LPS 22:4

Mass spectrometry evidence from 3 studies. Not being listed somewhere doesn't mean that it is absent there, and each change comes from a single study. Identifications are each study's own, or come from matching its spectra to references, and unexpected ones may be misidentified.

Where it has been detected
* uterus (Capra hircus) — 1 study
* breast cancer cell lines (Homo sapiens) — 1 study
* heart (Mus musculus) — 1 study